Title: Metabolite differences between stems and leaves of Vitex negundo

Second-year stem segments and leaves were collected from the same field-grown Vitex negundo plants, allowing a paired comparison of the two organs. Extracts in cold methanol/acetonitrile/water were analysed by reversed-phase LC-MS/MS in positive ion mode. Compound names are putative library matches without authentic standards.

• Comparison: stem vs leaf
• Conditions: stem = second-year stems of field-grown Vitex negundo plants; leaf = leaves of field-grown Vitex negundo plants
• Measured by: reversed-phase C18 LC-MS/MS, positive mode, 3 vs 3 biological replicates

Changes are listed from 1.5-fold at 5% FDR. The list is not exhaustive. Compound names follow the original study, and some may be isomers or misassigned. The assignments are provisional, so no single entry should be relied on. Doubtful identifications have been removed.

Of 52 compounds tested, 10 were higher and 17 lower in “stem” than in “leaf”.

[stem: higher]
compound	fold	replicates_agreeing	q
Arginine	31-fold	3/3	6e-05
Oleanolic acid	21-fold	3/3	6e-05
9,12,13-Trihydroxy-15-octadecenoic acid	13-fold	3/3	8e-05
Aspartic acid	7.1-fold	3/3	0.0002
Betaine	3.2-fold	3/3	0.002
MG 18:1	2.6-fold	3/3	0.005
Chrysoeriol	2.5-fold	3/3	0.02
Stigmasterol	2.2-fold	3/3	0.01
Di-p-coumaroylputrescine	2.1-fold	3/3	0.02
5'-Methylthioadenosine	2-fold	3/3	0.02

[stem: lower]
metabolite	fold	replicates_agreeing	q
Trigonelline	47-fold	3/3	6e-05
6-Hydroxy-1-{[6-O-(4-hydroxybenzoyl)-beta-D-glucopyranosyl]oxy}-7-methylene-1,4a,5,6,7,7a-hexahydrocyclopenta[c]pyran-4-carboxylic acid	24-fold	3/3	6e-05
4',5,7-Trihydroxy-3,6-dimethoxyflavone	14-fold	3/3	8e-05
Loliolide	9.3-fold	3/3	9e-05
Isoquercitrin	8.1-fold	3/3	0.0002
12-Hydroxyjasmonic acid	8.1-fold	3/3	0.0002
Nicotinamide	7.5-fold	3/3	0.0002
Luteolin 7-glucoside	6.9-fold	3/3	0.0002
LPC 18:3	4.9-fold	3/3	0.0006
Pantothenic acid	4.8-fold	3/3	0.001
Lutein	4.1-fold	3/3	0.0006
Fructose	3.4-fold	3/3	0.001
LPC 18:1	3-fold	3/3	0.004
Astragalin	2.6-fold	3/3	0.003
N-Acetylputrescine	2.4-fold	3/3	0.03
Vitamin E	1.9-fold	3/3	0.02
LPC 18:0	1.9-fold	3/3	0.04

Stems are markedly richer in arginine and oleanolic acid, and modestly in stigmasterol and the phenolamide di-p-coumaroylputrescine. Leaves have far more trigonelline, the hydroxybenzoyl iridoid glucoside, a dimethoxylated flavone, loliolide and flavonoid glycosides. Lutein and tocopherol differ only a few-fold, consistent with green bark on the sampled stems.